## Metabolites detected in feces of aged male mice by HILIC LC-MS (positive ion mode)

This list comes from feces of male C57BL/6J mice that were 18 months old at the start and then ate a vitamin D3-sufficient or vitamin D3-free diet for 16 weeks. Samples were analysed by untargeted hydrophilic-interaction LC-MS in positive ion mode, and the list covers both diets together. Identifications rest on mass, MS/MS spectra and retention time matches, and some are only tentative.

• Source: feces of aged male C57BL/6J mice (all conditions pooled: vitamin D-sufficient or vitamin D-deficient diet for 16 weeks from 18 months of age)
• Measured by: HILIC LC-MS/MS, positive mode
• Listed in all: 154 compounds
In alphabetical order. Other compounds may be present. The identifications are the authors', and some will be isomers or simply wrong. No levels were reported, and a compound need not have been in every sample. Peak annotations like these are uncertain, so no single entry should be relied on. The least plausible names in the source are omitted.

• 1-Methylhistamine
• 1-Methylnicotinamide
• 2-Hydroxycaproic acid
• 2-Piperidone
• 3-Ureidopropionic acid
• 4-Guanidinobutanoic acid
• 5'-Methylthioadenosine
• 5-Aminopentanoic acid
• Adenosine
• Ala-Leu
• Ala-Met
• Ala-Ser
• Anserine
• Arg-Gln
• Arg-Gly
• Arg-Phe
• Arg-Pro
• Arg-Ser
• Arg-Thr
• Arg-Val
• Asn-Arg
• Asn-Lys
• Betaine
• Biotin
• CAR 12:0
• CAR 14:0
• CAR 14:1
• CAR 16:0
• CAR 16:1
• CAR 18:0
• CAR 18:1
• CAR 18:2
• CAR 2:0
• CAR 3:0
• CAR 4:0
• Carnitine
• Choline
• Citrulline
• Creatine
• Creatinine
• Cytosine
• Deoxyadenosine
• FA 18:3
• gamma-Glu-Ile
• Glycerophosphocholine
• Guanidoacetic acid
• Guanine
• HexCer 18:1;O2/16:0
• His-Leu
• Histamine
• Hyp-Val
• Ile-Ala
• Ile-Asn
• Ile-Ile
• Ile-Phe
• Ile-Thr
• Imidazoleacetic acid
• Leu-Glu
• Leu-Gly
• Leu-Hyp
• Leu-Lys
• Leu-Met
• LPC 16:0
• LPC 16:1
• LPC 17:0
• LPC 18:1
• LPC 18:2
• LPC 18:3
• LPC 20:0
• LPC 20:2
• LPC 20:3
• LPC 20:4
• LPC 22:6
• LPC O-16:0
• LPC O-18:0
• LPC P-16:0
• LPC P-18:1
• LPE 16:1
• LPE 18:0
• LPE 18:2
• LPE 18:3
• LPE 20:4
• LPE P-16:0
• LPI 18:0
• Lys-Ala
• Lys-Asn
• Lys-Gln
• Lys-Gly
• Lys-Phe
• Lys-Tyr
• Maltose
• Methylguanidine
• MG 18:2
• N-Acetylarginine
• N-Acetylcadaverine
• N-Acetylproline
• N-Acetylputrescine
• Nicotinamide
• PC 16:0_16:1
• PC 16:0_18:1
• PC 16:0_18:2
• PC 16:0_20:4
• PC 18:0_18:1
• PC 18:1_18:1
• PC 18:1_18:2
• PC 34:2
• PE 16:0_18:1
• PE 16:0_22:6
• PE 34:2
• Phe-Phe
• Phenylalanine
• Phosphocholine
• PI 18:0_18:2
• Pro-Ala
• Pro-Arg
• Pro-Asn
• Pro-Gln
• Pro-Leu
• Pro-Phe
• Pro-Pro
• Pro-Thr
• Pro-Tyr
• Pro-Val
• Proline
• PS 18:0_18:1
• Pyridoxal
• Raffinose
• Riboflavin
• Serotonin
• SM 18:1;O2/14:0
• SM 18:1;O2/16:1
• SM 18:1;O2/18:0
• SM 18:1;O2/24:1
• SM 34:1;O2
• SPB 18:0;O2
• Sphingosine
• Stachydrine
• Stearoyl ethanolamide
• Stigmasterol
• Tauro-beta-muricholic acid
• Thr-Phe
• Trigonelline
• Trimethylamine N-oxide
• Trp-Leu
• Tyr-Arg
• Tyramine
• Urobilin
• Val-Arg
• Val-Gln
• Val-Gly
• Val-Lys
• Val-Pro
• Val-Thr
• Valine

Many short peptides, acylcarnitines and phospholipids, including lysophosphatidylcholines and sphingomyelins, are listed, consistent with digestive breakdown products and shed cells in stool. Plant- and diet-derived compounds such as trigonelline, stachydrine, raffinose and stigmasterol appear alongside urobilin, a bilirubin breakdown product formed by gut bacteria. Tauro-beta-muricholic acid, a bile acid typical of mice, is also listed.